# Metabolites annotated in Verticillium dahliae mycelium by negative-mode LC-MS

Verticillium dahliae is a soil-borne fungus that causes Verticillium wilt in many crop plants. Mycelium of strain VD991 was grown for three days in Czapek liquid medium with no added succinic acid, 100 mg/L or 500 mg/L. Washed mycelial pellets were extracted with methanol/acetonitrile, and the extracts were profiled by reversed-phase LC-MS in negative-ion mode. Succinic acid is a tricarboxylic acid cycle intermediate that occurs naturally in the cells, but here it was also supplied in the medium.

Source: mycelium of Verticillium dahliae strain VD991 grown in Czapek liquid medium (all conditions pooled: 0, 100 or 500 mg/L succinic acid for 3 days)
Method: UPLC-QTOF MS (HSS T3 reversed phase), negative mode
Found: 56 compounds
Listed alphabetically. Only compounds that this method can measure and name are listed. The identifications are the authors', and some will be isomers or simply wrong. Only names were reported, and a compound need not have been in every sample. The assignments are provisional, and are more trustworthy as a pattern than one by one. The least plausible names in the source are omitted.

2,3-Dihydroxy-3-methylvaleric acid
2-Isopropylmalic acid
3-Hydroxy-3-methylglutaric acid
3-Methyl-2-oxovaleric acid
3-Phosphoglyceric acid
6-Phosphogluconic acid
9-HODE
Ala-Leu
Ala-Phe
Citric acid
gamma-Glu-Glu
gamma-Glu-Leu
Glu-Asp
Glu-Val
Gluconolactone
Glucosamine
Glucosamine 6-phosphate
Glutathione disulfide
Gly-Lys
GMP
Ile-Ile
Ile-Phe
Ile-Val
Inositol 1-phosphate
Ketoleucine
LPC 16:0
LPC 16:1
LPE 16:0
LPE 18:0
LPI 16:0
LPI 16:1
Malic acid
Mannitol
myo-Inositol
N-Acetylalanine
N-Acetylglucosamine 6-phosphate
N-Acetylglutamic acid
N-Acetylleucine
N-Acetylmethionine
N-Acetylornithine
N-Acetylphenylalanine
Oleic acid
Pantetheine
Pantothenic acid
Phe-Pro
Phenylalanine
Phosphoenolpyruvic acid
Phosphoethanolamine
Ribitol
Succinic acid
Sulfate
Thr-Ile
UDP-N-acetylglucosamine
UMP
Val-Phe
Val-Val

Several names belong to the amino-sugar route that supplies chitin for the fungal cell wall: glucosamine 6-phosphate, N-acetylglucosamine 6-phosphate and UDP-N-acetylglucosamine. Branched-chain amino acid biosynthesis is represented by 2-isopropylmalic acid, 2,3-dihydroxy-3-methylvaleric acid, 3-methyl-2-oxovaleric acid and ketoleucine, and mannitol, a polyol typical of fungi, is also listed. All names are putative annotations from accurate mass and fragmentation, and succinic acid in these samples may partly come from the medium.